## Metabolites detected in Escherichia coli BL21(DE3) cells expressing the ShosT toxin or carrying an empty vector (negative-ion LC-MS)

ShosTA is a type IV toxin-antitoxin system that defends bacteria against phages. Its toxin, ShosT, combines phosphoribosyltransferase and pyrophosphatase activities that disrupt purine metabolism, which leads to DNA duplication, cell filamentation and death. Its antitoxin, ShosA, binds DNA and counters this toxicity. Here E. coli cells carrying either an arabinose-inducible ShosT plasmid or an empty vector were induced and harvested shortly before growth arrest, and their small-molecule extracts were surveyed by reverse-phase LC-MS in negative-ion mode.

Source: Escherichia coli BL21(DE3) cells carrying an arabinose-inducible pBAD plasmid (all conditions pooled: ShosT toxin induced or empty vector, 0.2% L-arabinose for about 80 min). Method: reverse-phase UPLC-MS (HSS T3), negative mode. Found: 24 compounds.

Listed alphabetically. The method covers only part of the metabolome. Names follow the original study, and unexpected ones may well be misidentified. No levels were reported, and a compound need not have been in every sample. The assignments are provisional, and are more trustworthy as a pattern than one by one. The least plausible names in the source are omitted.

2,3-Dihydroxybenzoic acid
2-Deoxyribose 5-phosphate
2-Oxoglutaric acid
ATP
cAMP
Coenzyme A
dADP
dAMP
dCDP
Dephospho-CoA
dTDP
Fructose
Gluconic acid
Glucose 6-phosphate
Glyceric acid
Guanine
Mannose 6-phosphate
NAD+
Nicotinic acid
Pantothenic acid
Phosphoenolpyruvic acid
Succinic acid
UDP-glucuronic acid
Xanthine

The names cover central carbon metabolism, including glucose 6-phosphate, phosphoenolpyruvate, 2-oxoglutarate and succinate. They also include cofactors such as NAD+, coenzyme A, dephospho-CoA and pantothenate, and several deoxynucleotides (dAMP, dADP, dCDP, dTDP) along with the purine bases guanine and xanthine, which are relevant to a toxin that acts on purine metabolism. The list records only which compounds were detected across both groups pooled, not how much of each was present or how they differ between toxin and vector cells.